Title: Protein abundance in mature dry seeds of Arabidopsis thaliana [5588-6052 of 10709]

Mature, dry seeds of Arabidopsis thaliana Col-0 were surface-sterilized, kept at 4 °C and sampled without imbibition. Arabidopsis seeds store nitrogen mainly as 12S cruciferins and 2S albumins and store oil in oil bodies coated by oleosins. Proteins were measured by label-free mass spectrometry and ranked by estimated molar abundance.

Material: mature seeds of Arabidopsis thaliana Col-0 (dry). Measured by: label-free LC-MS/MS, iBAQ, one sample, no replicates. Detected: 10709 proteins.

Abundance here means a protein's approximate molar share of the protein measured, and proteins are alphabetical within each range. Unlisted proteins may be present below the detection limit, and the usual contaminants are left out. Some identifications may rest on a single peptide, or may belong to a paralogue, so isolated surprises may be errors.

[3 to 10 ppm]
  AAE16 (Probable acyl-activating enzyme 16, chloroplastic)
  AAH (Allantoate deiminase)
  AAP3 (Amino acid permease 3)
  ABCB29 (ABC transporter B family member 29, chloroplastic)
  ABCC1 (ABC transporter C family member 1)
  ABCG7 (ABC transporter G family member 7)
  ABCI20 (ABC transporter I family member 20)
  ACA2 (Calcium-transporting ATPase 2, plasma membrane-type)
  ACBP5 (Acyl-CoA-binding domain-containing protein 5)
  ACR3 (ACT domain-containing protein ACR3)
  ADT6 (Arogenate dehydratase/prephenate dehydratase 6, chloroplastic)
  AHL1 (AT-hook motif nuclear-localized protein 1)
  AHP2 (Histidine-containing phosphotransfer protein 2)
  ALA8 (Probable phospholipid-transporting ATPase 8)
  ALG11 (GDP-Man:Man(3)GlcNAc(2)-PP-Dol alpha-1,2-mannosyltransferase)
  APD1 (E3 ubiquitin-protein ligase APD1)
  APUM6 (Pumilio homolog 6, chloroplastic)
  ARD2 (Acireductone dioxygenase 2)
  ARP3 (Actin-related protein 3)
  ARPC1B (Actin-related protein 2/3 complex subunit 1B)
  AT14A
  At1g05785 (Got1/Sft2-like vescicle transport protein family)
  At1g06500 (AT1G06500 protein)
  At1g06510 (Uncharacterized protein)
  At1g14300 (Protein HGH1 homolog)
  At1g14620 (Large ribosomal subunit protein mL46)
  At1g15370 (Coatomer subunit zeta)
  At1g15400 (Uncharacterized protein At1g15400)
  At1g15860 (Defective in cullin neddylation protein)
  At1g19370 (F18O14.9)
  At1g21350 (At1g21350)
  At1g24000 (Uncharacterized protein At1g24000)
  At1g27752 (Ubiquitin system component Cue protein)
  At1g31130 (Polyadenylate-binding protein 1-B-binding protein)
  At1g32160 (At1g32160/F3C3_6)
  AT1G48550
  At1g48660 (Auxin-responsive GH3 family protein)
  AT1G48860
  At1g50020 (F2J10.10 protein)
  At1g50920 (Nucleolar GTP-binding protein 1)
  At1g51240 (F11M15.10 protein)
  At1g51540 (At1g51540)
  At1g51560 (CREG-like beta-barrel domain-containing protein)
  At1g51580 ((thale cress) hypothetical protein)
  At1g53645 (Uncharacterized protein At1g53645)
  At1g56440 (TPR5)
  AT1G61980
  AT1G64370
  At1g65000 (At1g65000)
  AT1G67580
  At1g69890 ((thale cress) hypothetical protein)
  At1g71790 (F-actin-capping protein subunit beta)
  At1g77840 (Probable eukaryotic translation initiation factor 5-2)
  AT1G78880
  At1g78890 (At1g78890)
  At1g79270 (YTH domain-containing family protein)
  At2g03780 (At2g03780)
  At2g04865 (Protein MAIN-LIKE 2)
  At2g14045 (At2g14045)
  At2g18360 (Alpha/beta-Hydrolases superfamily protein)
  At2g20390 (Cytochrome oxidase complex assembly protein)
  At2g21510 (DNAJ heat shock N-terminal domain-containing protein)
  At2g25520 (Probable sugar phosphate/phosphate translocator At2g25520)
  At2g27385 (At2g27385)
  At2g29590 (Acyl-coenzyme A thioesterase 13)
  At2g34670 (Benzoyl-CoA reductase subunit C, putative (DUF630 and DUF632))
  At2g35830 (AT2G35830 protein)
  At2g36480 (Uncharacterized protein At2g36480)
  At2g37990 (Ribosome biogenesis regulatory protein homolog)
  At2g39170 ((thale cress) hypothetical protein)
  At2g39270 (Probable adenylate kinase 6, chloroplastic)
  At2g39750 (Probable methyltransferase PMT11)
  At2g40800 ((thale cress) hypothetical protein)
  AT2G42450
  At2g42950 (Uncharacterized protein At2g42950)
  At2g43630 (Nucleusenvelope protein)
  At2g45590 (Receptor-like serine/threonine-protein kinase At2g45590)
  At2g47020 (Peptide chain release factor 1, mitochondrial)
  At3g02650 (Small ribosomal subunit protein mS80 (rPPR6))
  At3g03010 (peptidyl-tRNA hydrolase)
  At3g06040 (Ribosomal protein L12/ ATP-dependent Clp protease adaptor protein ClpS family protein)
  At3g06310 (NADH dehydrogenase [ubiquinone] 1 alpha subcomplex subunit 8-A)
  At3g07140 (GPI transamidase component Gpi16 subunit family protein)
  AT3G07750
  At3g07810 (Putative RNA-binding protein)
  At3g08910 (J domain-containing protein)
  At3g08930 (LIMR family protein At3g08930)
  At3g10200 (Probable methyltransferase PMT6)
  AT3G11450
  At3g11740 (Protein LURP-one-related 10)
  At3g13800 (At3g13800)
  At3g13940 (DNA binding / DNA-directed RNA polymerase)
  At3g15980 (Coatomer subunit beta'-3)
  At3g16200 (DNA-directed RNA polymerase subunit beta)
  At3g17350 (non-specific serine/threonine protein kinase)
  At3g19320 (Leucine-rich repeat (LRR) family protein)
  At3g23175 (HR-like lesion-inducing protein-like protein)
  At3g23270 (Regulator of chromosome condensation (RCC1) family with FYVE zinc finger domain-containing protein)
  At3g24530 (AAA-type ATPase family protein / ankyrin repeat family protein)
  At3g25940 (DNA-directed RNA polymerase subunit)
  At3g27230 (At3g27230)
  At3g32930 (6,7-dimethyl-8-ribityllumazine synthase)
  AT3G42850
  At3g44380 (Water stress and hypersensitive response domain-containing protein)
  At3g45900 (At3g45900)
  At3g46100 (Histidine--tRNA ligase, chloroplastic/mitochondrial)
  At3g47000 (Glycosyl hydrolase family protein)
  At3g51100 (Altered inheritance of mitochondria protein)
  At3g52120 (SURP and G-patch domain-containing protein 1-like protein)
  At3g52610 (GATA zinc finger protein)
  At3g53390 (Transducin/WD40 repeat-like superfamily protein)
  At3g61400 (1-aminocyclopropane-1-carboxylate oxidase homolog 8)
  At3g62240 (Putative zinc-finger protein)
  At3g63260 (non-specific serine/threonine protein kinase)
  At4g00893 (F-box protein At4g00893)
  At4g02630 (non-specific serine/threonine protein kinase)
  At4g03120 (U1 small nuclear ribonucleoprotein C)
  At4g08240 (At4g08240)
  At4g08960 (Serine/threonine-protein phosphatase 2A activator)
  At4g09620 (Uncharacterized protein At4g09620)
  At4g10360 (AT4G10360 protein)
  At4g12830 (AT4g12830/T20K18_180)
  AT4G13680
  At4g14200 (Uncharacterized protein At4g14200)
  At4g19645 (TLC domain-containing protein)
  At4g22740 (Glycine-rich protein)
  At4g23730 (glucose-6-phosphate 1-epimerase)
  At4g24730 (Manganese-dependent ADP-ribose/CDP-alcohol diphosphatase)
  At4g27640 (AT4G27640 protein)
  At4g30500 (Uncharacterized protein AT4g30500)
  At4g32590 (2Fe-2S ferredoxin-type domain-containing protein)
  At4g35240 (DNA-directed RNA polymerase subunit beta, putative (DUF630 and DUF632))
  At5g04910 (DNA repair REX1-B protein)
  At5g06220 (Uncharacterized protein At5g06220)
  At5g08500 (Transmembrane CLPTM1 family protein)
  At5g11240 (Uncharacterized protein At5g11240)
  At5g12300 ((thale cress) hypothetical protein)
  At5g13390 (NEF1)
  At5g14710 ((thale cress) hypothetical protein)
  At5g14790 (TOG domain-containing protein)
  At5g16730 (WEB family protein At5g16730, chloroplastic)
  At5g18230 (Uncharacterized protein At5g18230)
  At5g18500 (Probable receptor-like protein kinase At5g18500)
  At5g19900 (PRLI-interacting factor A)
  At5g22120 (Uncharacterized protein At5g22120)
  At5g26330 (At5g26330)
  AT5G35690
  At5g39590 ((thale cress) hypothetical protein)
  At5g41330 (BTB/POZ domain-containing protein At5g41330)
  At5g42660 (TOD1/MUCI70 glycosyltransferase-like domain-containing protein)
  AT5G43100
  At5g48440 (FAD-dependent oxidoreductase domain-containing protein 1)
  At5g48790 (LOW PSII ACCUMULATION protein (DUF1995))
  At5g49210 (AT5g49210/K21P3_8)
  At5g49530 (SIN-like family protein)
  At5g51010 (Rubredoxin-like superfamily protein)
  At5g51220 (Uncharacterized protein At5g51220)
  At5g53180 (Polypyrimidine tract-binding protein homolog 2)
  At5g53800 (Uncharacterized protein)
  AT5G54100
  At5g59460 (Scarecrow-like transcription factor 11 (SCL11))
  At5g60760 (P-loop NTPase domain-containing protein LPA1 homolog 1)
  At5g62140 (Uncharacterized protein At5g62140)
  At5g64130 ((thale cress) hypothetical protein)
  At5g66330 (Leucine-rich repeat (LRR) family protein)
  ATG18F (Autophagy-related protein 18f)
  AXS1 (UDP-D-apiose/UDP-D-xylose synthase 1)
  BGAL5 (Beta-galactosidase 5)
  BGLU11 (Beta-glucosidase 11)
  BGLU26 (Beta-glucosidase 26, peroxisomal)
  BLOS2 (Biogenesis of lysosome-related organelles complex 1 subunit 2)
  BUB3.2 (Mitotic checkpoint protein BUB3.2)
  BZIP30 (bZIP transcription factor 30)
  CABIN1 (Calcineurin-binding protein 1)
  CALS12 (Callose synthase 12)
  CAMTA5 (Calmodulin-binding transcription activator 5)
  CB5LP (Cytochrome B5-like protein)
  CCR4-6 (Carbon catabolite repressor protein 4 homolog 6)
  CDKC-2 (Cyclin-dependent kinase C-2)
  CFIS1 (Pre-mRNA cleavage factor Im 25 kDa subunit 1)
  CID9 (Polyadenylate-binding protein-interacting protein 9)
  CINV1 (Alkaline/neutral invertase CINV1)
  CKA3 (Casein kinase II subunit alpha-3)
  CKL2 (Casein kinase 1-like protein 2)
  CLC-C (Chloride channel protein CLC-c)
  CLS (Cardiolipin synthase (CMP-forming))
  CML21 (Probable calcium-binding protein CML21)
  CNX3 (Cyclic pyranopterin monophosphate synthase, mitochondrial)
  COIL (Coilin)
  COPT6 (Copper transporter 6)
  COX6B-3 (Cytochrome c oxidase subunit 6b-3)
  CTU2 (Cytoplasmic tRNA 2-thiolation protein 2)
  CURT1C (Protein CURVATURE THYLAKOID 1C, chloroplastic)
  CXE1 (Probable carboxylesterase 1)
  CYP40 (Peptidyl-prolyl cis-trans isomerase CYP40)
  CYP71B12 (Cytochrome P450 71B12)
  DCP2 (mRNA-decapping enzyme subunit 2)
  DDA1 (DET1- and DDB1-associated protein 1)
  DRP2A (Dynamin-2A)
  DXO1 (NAD-capped RNA hydrolase DXO1)
  EB1A (Microtubule-associated protein RP/EB family member 1A)
  EDD1 (Glycine--tRNA ligase, chloroplastic/mitochondrial 2)
  EMB2247 (Valine--tRNA ligase, chloroplastic/mitochondrial 2)
  ENODL4 (Early nodulin-like protein 4)
  ENT1 (Equilibrative nucleotide transporter 1)
  ERF086 (Ethylene-responsive transcription factor ERF086)
  ESP4
  EXO (Protein EXORDIUM)
  EXO84C (Exocyst complex component EXO84C)
  FC2 (Ferrochelatase-2, chloroplastic)
  FDH (3-ketoacyl-CoA synthase 10)
  FIM5 (Fimbrin-5)
  FOLB1 (Dihydroneopterin aldolase 1)
  FTSHI1 (Probable inactive ATP-dependent zinc metalloprotease FTSHI 1, chloroplastic)
  FTSHI4 (Probable inactive ATP-dependent zinc metalloprotease FTSHI 4, chloroplastic)
  FTSHI5 (Probable inactive ATP-dependent zinc metalloprotease FTSHI 5, chloroplastic)
  FYPP1 (Phytochrome-associated serine/threonine-protein phosphatase 1)
  G6PD1 (Glucose-6-phosphate 1-dehydrogenase 1, chloroplastic)
  GATA25 (GATA transcription factor 25)
  GAUT1 (Polygalacturonate 4-alpha-galacturonosyltransferase)
  GAUT10 (Probable galacturonosyltransferase 10)
  GBF1 (G-box-binding factor 1)
  GGP3 (Gamma-glutamyl peptidase 3)
  GHR1 (LRR receptor-like serine/threonine-protein kinase GHR1)
  GNL1 (ARF guanine-nucleotide exchange factor GNL1)
  GPP1 ((DL)-glycerol-3-phosphatase 1, mitochondrial)
  GSTF4 (Glutathione S-transferase F4)
  GSTU1 (Glutathione S-transferase U1)
  GTE1 (Transcription factor GTE1)
  GXM3 (Glucuronoxylan 4-O-methyltransferase 3)
  HCC2 (Protein SCO1 homolog 2, mitochondrial)
  HDA15 (Histone deacetylase 15)
  HEXO2 (Beta-hexosaminidase 2)
  HLP (Large ribosomal subunit protein uL14mz)
  HO1 (Heme oxygenase 1, chloroplastic)
  HPCA1 (Leucine-rich repeat receptor protein kinase HPCA1)
  HVA22I (HVA22-like protein i)
  IAA16 (Auxin-responsive protein IAA16)
  IBR5 (Protein-tyrosine-phosphatase IBR5)
  ING2 (PHD finger protein ING2)
  INH3 (Protein phosphatase 1 regulatory subunit INH3)
  ISPE (4-diphosphocytidyl-2-C-methyl-D-erythritol kinase, chloroplastic)
  IYO (Transcriptional elongation regulator MINIYO)
  KAI2 (Probable esterase KAI2)
  KIN1 (Stress-induced protein KIN1)
  LAMP1 (Probable glutamate carboxypeptidase LAMP1)
  LCD (L-cysteine desulfhydrase)
  LCKB2 (Sphingoid long-chain bases kinase 2, mitochondrial)
  LIL3.1 (Light-harvesting complex-like protein 3 isotype 1, chloroplastic)
  LIS (U4/U6 small nuclear ribonucleoprotein PRP4-like protein)
  LQY1 (Protein disulfide-isomerase LQY1, chloroplastic)
  LSG1-1 (GTPase LSG1-1)
  MAMYB (Transcription factor MAMYB)
  MED32 (Mediator of RNA polymerase II transcription subunit 32)
  MENB (1,4-dihydroxy-2-naphthoyl-CoA synthase, peroxisomal)
  MEX1 (Maltose excess protein 1, chloroplastic)
  MLO2 (MLO-like protein 2)
  MSRB1 (Peptide methionine sulfoxide reductase B1, chloroplastic)
  NAC053 (NAC domain-containing protein 53)
  NAPRT1 (Nicotinate phosphoribosyltransferase 1)
  NAT8 (Nucleobase-ascorbate transporter 8)
  NEK7 (Serine/threonine-protein kinase Nek7)
  NFYB2 (Nuclear transcription factor Y subunit B-2)
  NIFU2 (NifU-like protein 2, chloroplastic)
  NPSN12 (Novel plant SNARE 12)
  NRPB10 (DNA-directed RNA polymerases II, IV and V subunit 10)
  NRPB7 (DNA-directed RNA polymerase II subunit 7)
  NSE4B (Non-structural maintenance of chromosomes element 4 homolog B)
  NUDT20 (Nudix hydrolase 20, chloroplastic)
  NUP107 (Nuclear pore complex protein NUP107)
  NUP133 (Nuclear pore complex protein NUP133)
  NUP85 (Nuclear pore complex protein NUP85)
  OEP21A (Outer envelope pore protein 21A, chloroplastic)
  OEP21B (Outer envelope pore protein 21B, chloroplastic)
  OFUT29 (O-fucosyltransferase 29)
  OPT7 (Oligopeptide transporter 7)
  OSB4 (Protein OSB4, chloroplastic)
  OSCA1.8 (Hyperosmolality-gated Ca2+ permeable channel 1.8)
  OTU1 (OVARIAN TUMOR DOMAIN-containing deubiquitinating enzyme 1)
  OVA2 (Isoleucine--tRNA ligase, chloroplastic/mitochondrial)
  PAT1H1 (Protein PAT1 homolog 1)
  PCMP-H66 (Pentatricopeptide repeat-containing protein At2g15690, mitochondrial)
  PCO3 (Plant cysteine oxidase 3)
  PER19 (Peroxidase 19)
  PES2 (Phytyl ester synthase 2, chloroplastic)
  PGPS2 (CDP-diacylglycerol--glycerol-3-phosphate 3-phosphatidyltransferase 2)
  PHOX4 (Protein PHOX4)
  PME1 (Pectinesterase 1)
  PME31 (Pectinesterase 31)
  PME53 (Probable pectinesterase 53)
  PNG1 (Peptide-N(4)-(N-acetyl-beta-glucosaminyl)asparagine amidase)
  PNM1 (Small ribosomal subunit protein mL104 (rPPR9))
  PNP1 (Polyribonucleotide nucleotidyltransferase 1, chloroplastic)
  PPR336 (Small ribosomal subunit protein mS86 (rPPR1))
  PRA1B6 (PRA1 family protein B6)
  PRA1F2 (PRA1 family protein F2)
  PRF3 (Profilin-3)
  PTAC6 (PLASTID TRANSCRIPTIONALLY ACTIVE protein 6, chloroplastic)
  PTI11 (PTI1-like tyrosine-protein kinase 1)
  PTST (Protein PTST homolog 3, chloroplastic)
  PUB13 (U-box domain-containing protein 13)
  PURU1 (Formyltetrahydrofolate deformylase 1, mitochondrial)
  PYL1 (Abscisic acid receptor PYL1)
  RABE1D (Ras-related protein RABE1d)
  RABH1D (Ras-related protein RABH1d)
  RAF20 (RAF-like serine/threonine-protein kinase 20)
  RAF24 (RAF-like serine/threonine-protein kinase 24)
  RDL2 (Probable cysteine protease RDL2)
  REIL2 (Cytoplasmic 60S subunit biogenesis factor REI1 homolog 2)
  RFK1 (Probable LRR receptor-like serine/threonine-protein kinase At1g29720)
  RNL (tRNA ligase 1)
  RPS15AE (Small ribosomal subunit protein uS8my)
  RPS17A (Small ribosomal subunit protein eS17z)
  RRP41L (Exosome complex component RRP41-like)
  RRP6L2 (Protein RRP6-like 2)
  SAC5 (Phosphoinositide phosphatase SAC5)
  SAT32
  SCC4 (Sister chromatid cohesion protein SCC4)
  SCPL27 (Serine carboxypeptidase-like 27)
  SDH3-1
  SEI2 (Seipin-2)
  SKIP1 (F-box protein SKIP1)
  SLD1 (Delta(8)-fatty-acid desaturase 1)
  SPPL4 (Signal peptide peptidase-like 4)
  SQE6 (Squalene epoxidase 6)
  SUA (SUPPRESSOR OF ABI3-5)
  SWAP1 (SUPPRESSOR-OF-WHITE-APRICOT/SURP RNA-binding domain containing protein 1)
  SWI3D (SWI/SNF complex subunit SWI3D)
  SYN4 (Sister chromatid cohesion 1 protein 4)
  SYP42 (Syntaxin-42)
  THA2 (Probable low-specificity L-threonine aldolase 2)
  THIM (Hydroxyethylthiazole kinase)
  THO3 (THO complex subunit 3)
  TIC (Protein TIME FOR COFFEE)
  TMN5 (Transmembrane 9 superfamily member 5)
  TOM1 (Tobamovirus multiplication protein 1)
  TPS1 (Alpha,alpha-trehalose-phosphate synthase [UDP-forming] 1)
  TPS9 (Probable alpha,alpha-trehalose-phosphate synthase [UDP-forming] 9)
  UGT78D3 (UDP-glycosyltransferase 78D3)
  UKL3 (Uridine kinase-like protein 3)
  VIP2 (Inositol hexakisphosphate and diphosphoinositol-pentakisphosphate kinase VIP2)
  VIP5 (Protein RTF1 homolog)
  VP22-1 (Vacuolar protein sorting-associated protein 22 homolog 1)
  VPS25 (Vacuolar protein sorting-associated protein 25)
  VPS41 (Vacuolar protein sorting-associated protein 41 homolog)
  WAP (WPP domain-associated protein)
  WRKY32 (Probable WRKY transcription factor 32)
  XRN4 (5'-3' exoribonuclease 4)
  XXT5 (Probable xyloglucan 6-xylosyltransferase 5)
  YLMG1-2 (YlmG homolog protein 1-2, chloroplastic)

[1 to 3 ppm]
  ABCC4 (ABC transporter C family member 4)
  AHL10 (AT-hook motif nuclear-localized protein 10)
  APK1 (Adenylyl-sulfate kinase 1, chloroplastic)
  At1g03900 (Uncharacterized protein At1g03900)
  At1g04960 (F13M7.5 protein)
  At1g15480 (Pentatricopeptide repeat-containing protein At1g15480, mitochondrial)
  At1g19880 (Regulator of chromosome condensation (RCC1) family protein)
  At1g23890 (NHL domain-containing protein)
  At1g25420 (Uncharacterized protein At1g25420)
  AT1G27540
  At1g43900 (Probable protein phosphatase 2C 11)
  AT1G50120
  At1g69060 (Chaperone DnaJ-domain superfamily protein)
  At1g75210 (Cytosolic IMP-GMP specific 5-nucleotidase, putative)
  At2g04570 (GDSL esterase/lipase At2g04570)
  At2g16630 (Uncharacterized protein At2g16630)
  At2g18900 (Uncharacterized protein At2g18900)
  At2g36630 (Sulfite exporter TauE/SafE family protein 4)
  AT3G01740
  At3g04010 (glucan endo-1,3-beta-D-glucosidase)
  At3g04560 (F7O18.3 protein)
  At3g15410 (Leucine-rich repeat (LRR) family protein)
  At3g18230 (Uncharacterized protein At3g18230)
  At3g27325 (GPI inositol-deacylase)
  At3g27700 (Zinc finger CCCH domain-containing protein 41)
  At3g44280 ((thale cress) hypothetical protein)
  At3g44820 (BTB/POZ domain-containing protein At3g44820)
  At3g49000 (DNA-directed RNA polymerase III subunit RPC3)
  At3g50300 (HXXXD-type acyl-transferase family protein)
  At3g51510 ((thale cress) hypothetical protein)
  At3g52760 (Protein YIP)
  At3g54130 (Ataxin-3 homolog)
  At3g56720 (Pre-mRNA-splicing factor)
  At4g00755 (F-box protein At4g00755)
  At4g10110 (At4g10100)
  At4g11270 (Uncharacterized protein At4g11270)
  At4g14385 (Chromatin modification-related protein MEAF6)
  AT4G16200
  At4g22285 (Ubiquitin C-terminal hydrolases superfamily protein)
  At4g33100 (Uncharacterized protein At4g33100)
  AT4G36980
  At5g01800 (Pulmonary surfactant-associated protein B)
  At5g02890 (HXXXD-type acyl-transferase family protein)
  AT5G04760
  At5g09630 (At5g09630)
  At5g10620 (Putative RNA methyltransferase At5g10620)
  At5g12980 (Uncharacterized protein At5g12980)
  At5g14240 (Uncharacterized protein At5g14240)
  At5g24760 (Alcohol dehydrogenase-like 6)
  At5g35200 (Putative clathrin assembly protein At5g35200)
  At5g53220 (Uncharacterized protein)
  At5g56810 (Putative F-box/FBD/LRR-repeat protein At5g56810)
  At5g58770 (Dehydrodolichyl diphosphate synthase 2)
  At5g59960 (K-stimulated pyrophosphate-energized sodium pump protein)
  At5g63830 (HIT-type domain-containing protein)
  ATS1 (Glycerol-3-phosphate acyltransferase, chloroplastic)
  B''DELTA (Probable serine/threonine protein phosphatase 2A regulatory subunit B''delta)
  BAG5 (BAG family molecular chaperone regulator 5, mitochondrial)
  BASS2 (Sodium/pyruvate cotransporter BASS2, chloroplastic)
  BGAL17 (Beta-galactosidase 17)
  BGLU16 (Beta-glucosidase 16)
  CHUP1 (Protein CHUP1, chloroplastic)
  CP2 (2-oxoglutarate and iron-dependent oxygenase domain-containing protein CP2)
  CYP71B9 (Cytochrome P450 71B9)
  CYP72C1 (Cytochrome P450 72C1)
  DIT2-2 (Dicarboxylate transporter 2.2, chloroplastic)
  DTX13 (Protein DETOXIFICATION 13)
  FIPS5 (FIP1[V]-like protein)
  FTRA1 (Ferredoxin-thioredoxin reductase subunit A1, chloroplastic)
  GATA28 (GATA transcription factor 28)
  GRIK2 (Serine/threonine-protein kinase GRIK2)
  GSO2 (LRR receptor-like serine/threonine-protein kinase GSO2)
  IAN9 (Immune-associated nucleotide-binding protein 9)
  ISA2 (Isoamylase 2, chloroplastic)
  JMJ21 (Lysine-specific demethylase JMJ21)
  KAO2 (Ent-kaurenoic acid oxidase 2)
  KIN17 (KIN17-like protein)
  LESV (Protein LIKE EARLY STARVATION, chloroplastic)
  LHP1 (Chromo domain-containing protein LHP1)
  LSMT-L ([Fructose-bisphosphate aldolase]-lysine N-methyltransferase, chloroplastic)
  MAPDA (N6-mAMP deaminase)
  MIRO2 (Mitochondrial Rho GTPase 2)
  MSRA5 (Peptide methionine sulfoxide reductase A5)
  NAMT1
  NOB1 (RNA-binding NOB1-like protein)
  NPY1 (Phototropic-responsive NPH3 family protein NPY1)
  OFUT39 (O-fucosyltransferase 39)
  PAT1H2 (Protein PAT1 homolog 2)
  PDC3 (Pyruvate decarboxylase 3)
  PGL2 (Probable 6-phosphogluconolactonase 2)
  PHB4 (Prohibitin-4, mitochondrial)
  PI4KA1 (Phosphatidylinositol 4-kinase alpha 1)
  PIS1 (CDP-diacylglycerol--inositol 3-phosphatidyltransferase 1)
  PNP2 (Polyribonucleotide nucleotidyltransferase 2, mitochondrial)
  PRN2 (Pirin-like protein 2)
  RABC2A (Ras-related protein RABC2a)
  RPL2-C (Large ribosomal subunit protein uL2my, C-terminal part)
  RRP46 (Exosome complex exonuclease RRP46 homolog)
  RUS2 (Protein root UVB sensitive 2, chloroplastic)
  SCL31 (Scarecrow-like protein 31)
  SIA2 (Sialyltransferase-like protein 2)
  SPK1 (Guanine nucleotide exchange factor SPIKE 1)
  STN8 (Serine/threonine-protein kinase STN8, chloroplastic)
  TGA5 (Transcription factor TGA5)
  THO1 (THO complex subunit 1)
  TOP1A (DNA topoisomerase 1 alpha)
  TPS15 (Terpenoid synthase 15)
  TPS2 (Probable alpha,alpha-trehalose-phosphate synthase [UDP-forming] 2)
  TZP
  UBC7 (Ubiquitin-conjugating enzyme E2 7)
  UGT72B3 (UDP-glycosyltransferase 72B3)
  UGT74E2 (UDP-glycosyltransferase 74E2)
  UPF3 (Regulator of nonsense transcripts UPF3)
  UXT3 (UDP-xylose transporter 3)
  ZDP (Polynucleotide 3'-phosphatase ZDP)